**PE P-38:6**

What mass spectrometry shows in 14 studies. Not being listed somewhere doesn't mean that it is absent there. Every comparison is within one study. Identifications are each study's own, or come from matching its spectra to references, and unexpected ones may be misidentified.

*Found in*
- blood plasma (Homo sapiens) — 2 studies
- blood serum (Mus musculus) — 2 studies
- heart (Mus musculus) — 2 studies
- skeletal muscle (Homo sapiens) — 1 study
- heart left ventricle (Homo sapiens) — 1 study
- blood serum (Homo sapiens) — 1 study
- breast milk (Homo sapiens) — 1 study
- monocyte-derived macrophages (Homo sapiens with Mycobacterium tuberculosis) — 1 study
- colon (Macaca fascicularis) — 1 study
- gastrocnemius muscle (Mus musculus) — 1 study
- brown adipose tissue (Mus musculus) — 1 study
- cerebral cortex (Mus musculus) — 1 study